== Phospholipid and sphingolipid composition of mouse alveolar macrophages (negative-ion LC-MS) ==

Alveolar macrophages were isolated from the lungs of mice carrying floxed but intact Mfsd7c alleles, which serve as controls in a study of this gene, and their lipids were profiled by reversed-phase LC-MS in negative ion mode. MFSD7C, also called FLVCR2, is a membrane transporter of the major facilitator superfamily. The study links its loss to lipid remodelling and ferroptosis in the lung.

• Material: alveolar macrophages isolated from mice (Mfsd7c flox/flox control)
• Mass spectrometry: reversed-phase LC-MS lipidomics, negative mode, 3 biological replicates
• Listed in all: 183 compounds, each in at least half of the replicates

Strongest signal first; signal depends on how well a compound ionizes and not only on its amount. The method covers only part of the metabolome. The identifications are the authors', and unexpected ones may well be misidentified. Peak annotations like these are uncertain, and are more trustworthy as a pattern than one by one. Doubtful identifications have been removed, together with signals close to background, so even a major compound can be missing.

1. PC 16:0_18:1
2. PC 18:1_18:1
3. PC 16:0_16:1
4. PE P-16:0/20:4
5. PC 16:1_18:1
6. PE 18:0_18:1
7. PI 18:0_20:3
8. SM 34:1;O2
9. PC 36:1
10. PI 18:0_20:4
11. PE P-16:0/18:1
12. PE 34:1
13. PE 18:0_20:4
14. SM 42:2;O2
15. PE P-16:0/22:6
16. PE 16:1_18:1
17. PE P-16:0/20:3
18. PE P-18:0/20:4
19. PE 18:1_20:4
20. PE O-18:2_18:1
21. PC 16:1_16:1
22. PC 16:0_16:0
23. SM 42:1;O2
24. PE P-18:0/18:1
25. PC 33:2 or PS 36:1
26. PE P-18:0/20:3
27. PE 18:0_20:3
28. PE O-18:2/16:1 or PE P-16:0/18:2
29. PG 16:0_18:1
30. PE 16:0_16:1
31. PI 18:0_18:1
32. PC 30:1
33. PE P-16:0/16:1
34. PC P-18:0/16:0
35. PE 36:3
36. PC 38:2
37. PC 16:1_20:2
38. PG 16:0_16:0
39. SM 40:1;O2
40. PC O-34:2
41. PE 16:0_20:4
42. PE P-18:0/22:6
43. PC 16:1_18:2
44. PC 38:3
45. PC 16:0_18:0
46. PC 33:1
47. PC P-16:0/16:0
48. PS 16:1_18:0
49. PI 16:0_20:3 or PI 18:0_18:3
50. PE 18:0_22:6
51. PG 18:1_18:1
52. PI 16:1_18:0
53. PC 38:4
54. LPE P-16:0
55. PC 35:1
56. PC 33:3 or PS 36:2
57. PC O-36:2
58. PS 18:0_18:1 or PC 15:1_18:1
59. PE 16:1_20:2 or PE 18:1_18:2 or PE 16:0_20:3
60. PE 32:2
61. PC 36:4
62. PE 20:3_20:4
63. PC 14:0_14:0
64. PG 18:0_18:1
65. PC O-36:3
66. PC O-32:2
67. SM 42:3;O2
68. PE P-16:0/18:3
69. PE 18:2_20:4
70. PC 38:5
71. PE P-18:0/16:0 or PE P-16:0/18:0
72. SM 32:1;O2
73. HexCer 18:1;O2/16:0
74. PE 17:1_18:1
75. LPE 18:0
76. PC 38:6
77. PE P-16:0/16:0
78. PE P-18:0/17:1
79. PS 18:0_20:4 or PE 42:10
80. PE 36:5
81. SM 40:2;O2
82. PI 17:0_20:3
83. PE 32:0
84. SM 41:2;O2
85. SM 36:1;O2
86. PE 16:1_18:2
87. LPE O-18:2
88. PC 33:0 or PE 40:5
89. PC O-38:5
90. PE 18:1_20:5 or PE 16:0_22:6
91. PC 31:1 or PS 34:0
92. PE 20:1_20:4 or PE 18:1_22:4
93. PC 35:4 or PS 38:3 or PE 42:9
94. PC O-36:4
95. PC O-38:4
96. PE 38:1
97. PI 18:0_22:5
98. PE 16:0_18:0
99. PE P-16:0/17:1
100. PC 31:0
101. PE 33:1
102. PE P-16:0/22:1 or PE P-18:0/20:1
103. LPE P-18:0
104. PC O-34:3
105. PE O-18:2/17:1
106. PE 17:0_20:3
107. LPE 18:1
108. PC 40:2
109. PC 40:4
110. PS 16:1_18:1
111. SM 43:2;O2
112. PC O-36:5
113. PC P-18:0_18:0
114. PC 18:1_22:6
115. SM 33:1;O2
116. PC 36:5
117. PC 40:3
118. PG 14:0_18:1 or PG 16:0_16:1
119. LPC O-18:1 or LPC 18:1
120. PC P-16:0/14:0
121. PC 35:3 or PS 38:2 or PE 42:8
122. PC O-38:6
123. LPC 16:0
124. SM 38:1;O2
125. PC 16:1_20:5
126. PC 32:3
127. PC 37:3 or PS 40:2
128. PE 36:0
129. PS 16:0_16:1
130. PC 40:5
131. PE 30:1
132. PC 42:4
133. PE 16:1_22:6
134. PC 40:6
135. LPE 16:0
136. PI 17:0_18:1
137. PC P-33:0
138. PE 14:0_16:0
139. PC 16:1_22:6
140. PC 14:0_20:4
141. GlcCer 42:2;O2
142. SM 35:1;O2
143. PC 39:3
144. PC 18:0_22:6
145. PC O-33:2
146. PE 16:1_20:5
147. PS 18:1_18:2
148. PE 14:0_20:4
149. PC 39:4
150. PE P-16:0/14:0
151. PC O-36:6
152. PC O-38:7
153. PC 39:2
154. PG 16:1_16:1
155. LPE 20:4
156. PE 33:0
157. PS 18:0_22:6
158. PC 16:1_18:3
159. LPI 18:0
160. SM 43:3;O2
161. PC O-40:6
162. PG 16:1_18:1
163. LacCer 34:1;O2
164. LPE 16:1
165. PC 39:5
166. PG 16:1_18:2
167. PG 18:1_20:1 or PG 18:0_20:2
168. PE 31:1
169. PC O-18:2/22:6
170. PG 18:1_20:3
171. GlcCer 36:1;O2
172. PE 31:0
173. PI 16:0_18:0
174. PG 18:1_18:2
175. GlcCer 34:2;O2
176. SM 32:2;O2
177. GlcCer 32:1;O2
178. LPE 18:2
179. PG 16:0_20:4
180. PE 32:3
181. PG 14:0_16:0
182. PG 16:1_20:4
183. PE 34:5

Phosphatidylcholines with palmitoyl and oleoyl chains lead the list. Arachidonate-containing species, such as PE P-16:0/20:4, PI 18:0_20:4 and PE 18:0_20:4, are also prominent; these are typical membrane reservoirs of arachidonic acid in macrophages. Alveolar macrophages take up pulmonary surfactant, so some phosphatidylcholine and phosphatidylglycerol species may come from ingested surfactant.